== Targeted metabolites in dissolved organic matter of ambient seawater next to Niphates digitalis sponges, Florida Keys ==

Niphates digitalis is a common vase-shaped Caribbean sponge. Seawater about to be drawn in by the sponge was sampled in situ beside individuals on Florida Keys reefs. This water was filtered through 0.2 µm filters and its dissolved organic matter concentrated by PPL solid-phase extraction. A panel of metabolites was quantified against authentic standards by targeted positive-mode LC-MS/MS.

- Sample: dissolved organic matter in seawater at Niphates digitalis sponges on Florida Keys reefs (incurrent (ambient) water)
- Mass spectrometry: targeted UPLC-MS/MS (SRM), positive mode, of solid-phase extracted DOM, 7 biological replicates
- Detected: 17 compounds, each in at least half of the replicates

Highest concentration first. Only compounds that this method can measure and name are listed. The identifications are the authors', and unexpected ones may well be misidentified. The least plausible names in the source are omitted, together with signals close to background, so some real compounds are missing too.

rank	metabolite	found in
1	Phenylalanine	6/7
2	Choline	7/7
3	GABA	7/7
4	N-Acetylglucosamine	6/7
5	Tyrosine	7/7
6	4-Aminobenzoic acid	7/7
7	4-Amino-5-aminomethyl-2-methylpyrimidine	4/7
8	Guanine	5/7
9	Glutathione disulfide	7/7
10	Indole-3-acetic acid	4/7
11	Valine	5/7
12	N-Acetylmuramic acid	4/7
13	Proline	5/7
14	Xanthine	5/7
15	AMP	6/7
16	Dethiobiotin	5/7
17	S-Adenosylhomocysteine	4/7

Among the measured compounds, phenylalanine, choline, GABA and N-acetylglucosamine are most abundant. Three vitamin-related compounds are detected: 4-aminobenzoic acid, dethiobiotin and 4-amino-5-aminomethyl-2-methylpyrimidine, which is related to the pyrimidine part of thiamine.